== Piperine ==

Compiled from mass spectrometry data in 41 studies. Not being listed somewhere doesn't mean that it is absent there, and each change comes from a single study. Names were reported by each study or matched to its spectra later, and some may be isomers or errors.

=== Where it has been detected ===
• blood plasma (Homo sapiens)  14 studies
• feces (Homo sapiens)  12 studies
• blood serum (Homo sapiens)  10 studies
• plant-based burger (Cicer arietinum with Beta vulgaris with Daucus carota with Allium cepa with Allium sativum with Avena sativa with Manihot esculenta)  1 study
• urine (Homo sapiens)  1 study
• colostrum (Homo sapiens)  1 study
• bronchial epithelial lining fluid (Homo sapiens)  1 study
• sputum (Homo sapiens)  1 study
• breast milk (Homo sapiens)  1 study
• skin (Homo sapiens)  1 study
• meconium (Homo sapiens)  1 study
• pancreas (Homo sapiens)  1 study
• root (Piper sarmentosum)  1 study

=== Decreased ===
• fasting blood plasma of adults in an inpatient feeding trial | ultra-processed diet vs unprocessed diet (2 weeks each, crossover) | 3.2× (n=20)
• EDTA blood plasma of adults | transplant recipients without GvHD (day 90) vs healthy sibling donors | 1.5× (n=31)
• human EDTA blood plasma from adults in HLA-identical sibling stem cell transplant pairs | acute GVHD onset vs no GVHD (day 90), allogeneic stem cell transplant recipients | 8.7× (n=26)
• human EDTA blood plasma from adults in HLA-identical sibling stem cell transplant pairs | transplant recipients at acute GVHD onset vs healthy sibling donors | 16× (n=26)
• skin biopsies from the lower leg of older human adults | chronic venous ulcer edge vs unwounded skin | 2× (n=9)